Title: 1,3-Diaminopropane

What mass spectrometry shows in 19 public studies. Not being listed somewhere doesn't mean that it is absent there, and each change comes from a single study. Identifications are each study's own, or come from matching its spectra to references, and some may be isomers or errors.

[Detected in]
feces (Mus musculus): 3 studies
saliva (Homo sapiens): 2 studies
cultured cells (Klebsiella pneumoniae): 2 studies
intestinal contents (Acrossocheilus fasciatus): 1 study
seedling (Arabidopsis thaliana): 1 study
aerial parts (Arabidopsis thaliana): 1 study
rumen fluid (Bos grunniens): 1 study
feces (Homo sapiens): 1 study
leaf (Hordeum vulgare): 1 study
intestinal contents (Mus musculus): 1 study
blood serum (Mus musculus): 1 study
blood plasma (Mus musculus): 1 study
flower (Piper sarmentosum): 1 study
fruit (Piper sarmentosum): 1 study
cecal contents (Rattus norvegicus): 1 study
ovary (Solanum lycopersicum): 1 study

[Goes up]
ovaries of Solanum lycopersicum cv. Micro-Tom plants | pollinated vs unpollinated, 4 days after anthesis, wild type | 1.6x (n=6)
whole 11-day-old Arabidopsis thaliana seedlings grown on agar plates | ahp2,3,5 triple mutant vs wild type, without NaCl | 8.5x (n=3)
whole 11-day-old Arabidopsis thaliana seedlings grown on agar plates | ahp2,3,5 triple mutant vs wild type, both 200 mM NaCl for 24 h | 5.9x (n=3)